# PE 32:2

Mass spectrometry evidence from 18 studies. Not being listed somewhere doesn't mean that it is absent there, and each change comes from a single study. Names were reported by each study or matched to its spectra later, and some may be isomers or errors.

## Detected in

- cultured cells (Saccharomyces cerevisiae)  3 studies
- cultured cells (Pseudomonas aeruginosa)  2 studies
- whole body (Anopheles coluzzii with Plasmodium falciparum)  1 study
- young adult (Caenorhabditis elegans)  1 study
- cultured cells (Chaetoceros tenuissimus)  1 study
- cultured cells (Escherichia coli)  1 study
- heart left ventricle (Homo sapiens)  1 study
- neuroblastoma PDX-derived organoid cells (Homo sapiens)  1 study
- breast milk (Homo sapiens)  1 study
- esophageal squamous cell carcinoma cells (Homo sapiens)  1 study
- C2C12 cells (Mus musculus)  1 study
- heart (Mus musculus)  1 study
- alveolar macrophages (Mus musculus)  1 study
- berry (Vitis vinifera)  1 study
- ocean water column (microbial community)  1 study

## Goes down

- outer mitochondrial membrane-targeted CFAse vs empty vector, in Saccharomyces cerevisiae cells: 1.9-fold (n=3)